Fecal metabolites in psoriatic arthritis compared with healthy people (human stool, negative-mode LC-MS)

Stool was collected from people with psoriatic arthritis, an inflammatory joint disease that usually accompanies skin psoriasis, early in a hospital stay, and from healthy volunteers of matched age and sex. Freeze-dried feces were extracted with water and then methanol, and the polar extract was profiled by untargeted liquid chromatography–mass spectrometry in negative ion mode. Fecal metabolites reflect diet, host secretions such as bile, and the metabolism of the gut microbiota.

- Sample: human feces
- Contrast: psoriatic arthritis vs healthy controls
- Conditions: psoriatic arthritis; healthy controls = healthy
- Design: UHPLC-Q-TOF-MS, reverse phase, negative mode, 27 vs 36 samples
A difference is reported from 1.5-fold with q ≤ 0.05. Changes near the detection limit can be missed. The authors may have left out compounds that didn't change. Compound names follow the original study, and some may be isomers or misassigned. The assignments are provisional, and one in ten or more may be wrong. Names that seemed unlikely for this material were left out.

Of 8 compounds tested, none was higher and 3 lower in “psoriatic arthritis” than in “healthy controls”.

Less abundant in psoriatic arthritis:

| metabolite | fold change | replicates agreeing |
| --- | --- | --- |
| Glucuronic acid | 5.5x | 23/27 |
| Deoxycholic acid | 2.1x | 20/27 |
| Malic acid | 2.1x | 21/27 |

Deoxycholic acid is a secondary bile acid made by gut bacteria from cholic acid, so a lower fecal level may point to a shift in microbial bile acid conversion. Patients were sampled in hospital and may have differed from controls in medication and diet, which can also shape fecal metabolites.